## Metabolites annotated in a blended apple, kale, blackberry, lime and ginger juice (positive-ion LC-MS)

A blended juice of apple, red kale leaves, blackberry, lime and ginger was examined fresh and after three kinds of processing at 40 °C: plain mild heating, a moderate electric field, and a moderate electric field combined with shear stress. The electric-field treatments pass alternating current through the juice between graphite electrodes and are explored as gentle alternatives to conventional pasteurization. Extracts were profiled by reversed-phase liquid chromatography with high-resolution mass spectrometry in positive-ion mode, and compounds were annotated against standards and spectral libraries.

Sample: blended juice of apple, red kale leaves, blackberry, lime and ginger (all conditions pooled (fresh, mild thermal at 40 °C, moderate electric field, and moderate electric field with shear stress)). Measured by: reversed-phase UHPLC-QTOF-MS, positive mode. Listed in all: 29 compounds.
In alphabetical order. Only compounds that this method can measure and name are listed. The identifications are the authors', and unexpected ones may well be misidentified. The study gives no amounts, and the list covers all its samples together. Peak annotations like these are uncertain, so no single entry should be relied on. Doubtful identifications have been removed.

- 4-Hydroxybenzaldehyde
- Adenosine
- Catechin
- Cyanidin hexoside
- Cyanidin malonylhexoside
- Cyanidin rutinoside
- Diosmin
- Ellagic acid
- Epicatechin
- Eriocitrin
- Ferulic acid
- Glucose
- Isoquercitrin
- Kaempferol 3-O-glucosyl(1-2)rhamnoside
- N-Caffeoylputrescine
- Narcissin
- Naringin
- p-Coumaroylputrescine
- Pantothenic acid
- Phenylalanine
- Phlorizin
- Procyanidin B1
- Procyanidin B2
- Proline
- Quercetin 3-O-glucuronide
- Rutin
- Sorbitol
- Sucrose
- Tyrosine

In positive mode the cyanidin glycosides (hexoside, malonylhexoside and rutinoside) stand out. These anthocyanins most likely come mainly from the blackberries and are sensitive to heat and oxidation. The list also holds hydroxycinnamoyl putrescine conjugates, amino acids such as proline, phenylalanine and tyrosine, and the apple and citrus flavonoids phlorizin, procyanidins, eriocitrin and naringin.